# 6'-Sialyl-N-acetyllactosamine

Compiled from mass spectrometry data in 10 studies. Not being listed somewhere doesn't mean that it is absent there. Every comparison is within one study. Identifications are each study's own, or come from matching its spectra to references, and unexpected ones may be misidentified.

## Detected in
- urine (Homo sapiens) [3 studies]
- feces (Homo sapiens) [2 studies]
- milk (Sus scrofa) [2 studies]
- milk (Bubalus bubalis) [1 study]
- milk (Equus asinus) [1 study]
- colostrum (Homo sapiens) [1 study]
- breast milk (Homo sapiens) [1 study]
- meconium (Homo sapiens) [1 study]
- milk (Homo sapiens) [1 study]
- milk (Ovis aries) [1 study]